# Lipid composition of Golgi fractions from human Huh7 hepatoma cells

Golgi membranes were enriched from wild-type human Huh7 hepatoma cells with a commercial Golgi isolation kit, and their lipids were measured by targeted LC-MS/MS. The Golgi is the main site of sphingomyelin synthesis, carried out by sphingomyelin synthase 1.

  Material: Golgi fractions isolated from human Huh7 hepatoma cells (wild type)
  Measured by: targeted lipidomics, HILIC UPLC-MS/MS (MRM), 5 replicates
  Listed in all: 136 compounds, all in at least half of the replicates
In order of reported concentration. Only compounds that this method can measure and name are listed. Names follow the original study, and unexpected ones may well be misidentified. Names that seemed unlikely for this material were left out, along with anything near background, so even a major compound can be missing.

| Rank | Name | Detected in |
| --- | --- | --- |
| 1 | PC 16:0_16:1 | 5/5 |
| 2 | PC 16:0_16:0 | 5/5 |
| 3 | Palmitic acid | 5/5 |
| 4 | FA 18:1 | 5/5 |
| 5 | PC 16:0_18:1 | 5/5 |
| 6 | PC 18:1_18:1 | 5/5 |
| 7 | PE 18:1_18:1 | 5/5 |
| 8 | FA 16:1 | 5/5 |
| 9 | Stearic acid | 5/5 |
| 10 | PE 18:0_18:1 | 5/5 |
| 11 | PC 16:1_18:1 | 5/5 |
| 12 | SM 18:1;O2/16:0 | 5/5 |
| 13 | PC 18:0_18:1 | 5/5 |
| 14 | TG 52:3 | 5/5 |
| 15 | PE 16:0_18:0 | 5/5 |
| 16 | FA 18:2 | 5/5 |
| 17 | PE 16:0_18:1 | 5/5 |
| 18 | PI 18:0_20:3 | 5/5 |
| 19 | SM 18:1;O2/22:0 | 5/5 |
| 20 | PC 16:0_18:0 | 5/5 |
| 21 | PC 14:0_16:0 | 5/5 |
| 22 | PC O-16:0_18:1 | 5/5 |
| 23 | PE 18:1_18:2 | 5/5 |
| 24 | PE 18:0_18:2 | 5/5 |
| 25 | Arachidic acid | 5/5 |
| 26 | PC 16:0_18:2 | 5/5 |
| 27 | TG 54:4 | 5/5 |
| 28 | FA 20:3 | 5/5 |
| 29 | PC O-16:0_16:0 | 5/5 |
| 30 | FA 20:2 | 5/5 |
| 31 | Myristic acid | 5/5 |
| 32 | PC O-18:0_18:1 | 5/5 |
| 33 | PE 16:0_16:1 | 5/5 |
| 34 | PC 18:1_18:2 | 5/5 |
| 35 | PC 16:0_20:3 | 5/5 |
| 36 | PE 16:0_22:5 | 5/5 |
| 37 | PI 18:0_20:4 | 5/5 |
| 38 | SM 18:1;O2/16:1 | 5/5 |
| 39 | PC P-18:0_18:1 | 5/5 |
| 40 | FA 18:3 | 5/5 |
| 41 | PI 18:1_18:1 | 5/5 |
| 42 | Lauric acid | 5/5 |
| 43 | FA 20:1 | 5/5 |
| 44 | TG 54:2 | 5/5 |
| 45 | Behenic acid | 5/5 |
| 46 | PE 18:0_22:6 | 5/5 |
| 47 | SM 18:1;O2/20:0 | 5/5 |
| 48 | SM 18:1;O2/14:0 | 5/5 |
| 49 | PC P-16:0_16:0 | 5/5 |
| 50 | TG 52:2 | 5/5 |
| 51 | PC 18:0_18:2 | 5/5 |
| 52 | LPC 18:1 | 5/5 |
| 53 | TG 52:4 | 5/5 |
| 54 | FA 20:4 | 5/5 |
| 55 | FA 22:6 | 5/5 |
| 56 | SM 18:1;O2/18:0 | 5/5 |
| 57 | PC O-16:0_18:2 | 5/5 |
| 58 | PE 16:0_20:3 | 5/5 |
| 59 | LPC 16:1 | 5/5 |
| 60 | Heptadecanoic acid | 5/5 |
| 61 | TG 48:2 | 5/5 |
| 62 | PE 18:0_20:3 | 5/5 |
| 63 | PC 16:0_20:4 | 5/5 |
| 64 | LPC 16:0 | 5/5 |
| 65 | PE 18:0_20:4 | 5/5 |
| 66 | LPC 18:0 | 5/5 |
| 67 | HexCer 18:1;O2/16:0 | 5/5 |
| 68 | TG 50:1 | 5/5 |
| 69 | PE 16:0_18:2 | 5/5 |
| 70 | TG 50:2 | 5/5 |
| 71 | FA 22:5 | 5/5 |
| 72 | PE 18:1_20:4 | 5/5 |
| 73 | TG 54:1 | 5/5 |
| 74 | PC 18:0_20:3 | 5/5 |
| 75 | HexCer 18:1;O2/22:0 | 5/5 |
| 76 | SM 18:1;O2/18:1 | 5/5 |
| 77 | TG 54:3 | 5/5 |
| 78 | TG 54:5 | 5/5 |
| 79 | LPC 20:3 | 5/5 |
| 80 | PE 16:0_20:4 | 5/5 |
| 81 | FA 22:4 | 5/5 |
| 82 | PI 16:0_20:4 | 5/5 |
| 83 | PE 16:0_22:6 | 5/5 |
| 84 | PI 18:1_18:2 | 5/5 |
| 85 | FA 20:5 | 5/5 |
| 86 | TG 50:0 | 5/5 |
| 87 | PC O-16:0_20:4 | 5/5 |
| 88 | PE 18:0_22:5 | 5/5 |
| 89 | PI 16:0_18:1 | 5/5 |
| 90 | LPE 18:0 | 5/5 |
| 91 | LPE 22:6 | 5/5 |
| 92 | PC 16:0_22:6 | 5/5 |
| 93 | LPE 20:4 | 5/5 |
| 94 | PG 18:0_18:1 | 5/5 |
| 95 | PI 16:0_18:2 | 5/5 |
| 96 | LPE 16:0 | 5/5 |
| 97 | PC P-16:0_18:2 | 5/5 |
| 98 | TG 48:1 | 5/5 |
| 99 | PE 18:0_22:4 | 5/5 |
| 100 | PC 16:0_22:5 | 5/5 |
| 101 | PC 16:0_20:5 | 5/5 |
| 102 | TG 48:0 | 5/5 |
| 103 | DG 16:1_18:1 | 5/5 |
| 104 | DG 18:1_18:1 | 5/5 |
| 105 | PC P-16:0_20:4 | 5/5 |
| 106 | PG 16:0_18:1 | 5/5 |
| 107 | TG 52:5 | 5/5 |
| 108 | PG 18:1_18:1 | 5/5 |
| 109 | PC 18:0_22:5 | 5/5 |
| 110 | LPC O-18:0 | 5/5 |
| 111 | LPC 18:2 | 5/5 |
| 112 | HexCer 18:1;O2/20:0 | 5/5 |
| 113 | DG 16:0_18:1 | 5/5 |
| 114 | DG 18:1_18:2 | 5/5 |
| 115 | TG 54:6 | 5/5 |
| 116 | HexCer 18:1;O2/18:0 | 5/5 |
| 117 | LPC 22:6 | 5/5 |
| 118 | TG 50:3 | 5/5 |
| 119 | DG 18:0_18:2 | 5/5 |
| 120 | DG 16:0_16:1 | 5/5 |
| 121 | PG 16:0_16:1 | 5/5 |
| 122 | DG 16:0_18:2 | 5/5 |
| 123 | DG 18:0_18:1 | 5/5 |
| 124 | CE 18:2 | 5/5 |
| 125 | LPC O-16:0 | 5/5 |
| 126 | DG 16:0_16:0 | 5/5 |
| 127 | DG 16:0_20:4 | 5/5 |
| 128 | CE 16:1 | 5/5 |
| 129 | DG 16:0_18:0 | 5/5 |
| 130 | MG 16:0 | 5/5 |
| 131 | MG 18:1 | 5/5 |
| 132 | MG 18:0 | 4/5 |
| 133 | CE 16:0 | 5/5 |
| 134 | MG 18:2 | 3/5 |
| 135 | PG 16:0_18:2 | 5/5 |
| 136 | PG 18:1_18:2 | 5/5 |

Phosphatidylcholines with palmitoyl and oleoyl chains lead the list, together with free fatty acids such as palmitic acid and FA 18:1, and phosphatidylethanolamines. SM d18:1/16:0 is the leading sphingomyelin. Kit-based enrichment gives a crude fraction that carries other cellular membranes, and some of the free fatty acids may come from lipid breakdown during preparation.